Small molecules in serum from healthy adults, negative-ion untargeted LC-MS

Serum from healthy adults, recruited as age- and sex-matched controls for a study of chronic inflammatory demyelinating polyradiculoneuropathy, was extracted with cold methanol and acetonitrile and profiled by reversed-phase UPLC coupled to high-resolution tandem mass spectrometry in negative ion mode. Compounds were annotated against spectral libraries.

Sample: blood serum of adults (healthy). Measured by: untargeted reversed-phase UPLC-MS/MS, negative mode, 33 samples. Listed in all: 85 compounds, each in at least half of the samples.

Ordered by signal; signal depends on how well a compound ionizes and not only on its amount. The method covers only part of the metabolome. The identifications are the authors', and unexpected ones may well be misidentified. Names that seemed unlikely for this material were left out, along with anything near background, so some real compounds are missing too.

rank	metabolite
1	Lactic acid
2	Uric acid
3	Tryptophan
4	3-Methyl-2-oxovaleric acid
5	p-Cresol sulfate
6	Indoxyl sulfate
7	Fucose
8	Citric acid
9	Phenylalanine
10	Leucine
11	Glycochenodeoxycholic acid
12	3-Hydroxybutyric acid
13	Valine
14	Bilirubin
15	Glutamine
16	Histidine
17	Linoleic acid
18	Uridine
19	Hippuric acid
20	Glycodeoxycholic acid
21	Arginine
22	Malic acid
23	Phenyllactic acid
24	Indolelactic acid
25	Threonic acid
26	Glutamic acid
27	Arachidonic acid
28	Glycocholic acid
29	Docosahexaenoic acid
30	4-Hydroxyphenyllactic acid
31	Creatine
32	Threonine
33	Phenylacetylglutamine
34	Hexanoylglycine
35	Inosine
36	Methionine
37	2-Hydroxyglutaric acid
38	Deoxycholic acid
39	Proline
40	Guaiacol sulfate
41	LPC O-18:0
42	3-Hydroxydecanoic acid
43	Pyruvic acid
44	Hexadecanedioic acid
45	Hypoxanthine
46	N-Acetylornithine
47	Oxalic acid
48	Xanthine
49	Taurine
50	9,10-DiHOME
51	Androsterone glucuronide
52	Citrulline
53	Docosapentaenoic acid
54	Aspartic acid
55	4-Pyridoxic acid
56	Glucuronic acid
57	Theophylline
58	3-Methylhistidine
59	Cystine
60	Dodecanedioic acid
61	N-Acetylaspartic acid
62	Kynurenic acid
63	12,13-DiHOME
64	Azelaic acid
65	Phenylpyruvic acid
66	7-Methylxanthine
67	N-Acetylneuraminic acid
68	Ala-Tyr
69	EPA
70	N-Acetylmethionine
71	Ascorbic acid
72	Dihomo-gamma-linolenic acid
73	FA 22:4
74	Cholic acid
75	Isovalerylglycine
76	11Z,14Z-Eicosadienoic acid
77	Taurolithocholic acid
78	Cinnamoylglycine
79	Caprylic acid
80	Phenylacetylglycine
81	gamma-Glu-Val
82	3-(3-Hydroxyphenyl)propionic acid sulfate
83	Indole-3-acetic acid
84	4-Hydroxyphenylpyruvic acid
85	Gly-Leu

Lactate, urate and tryptophan lead the list, followed by gut-microbe-derived conjugates such as p-cresol sulfate and indoxyl sulfate, with hippuric acid and phenylacetylglutamine further down. Glycine-conjugated bile acids like glycochenodeoxycholic acid outrank their free forms. Theophylline and 7-methylxanthine come from coffee or tea, so they reflect diet.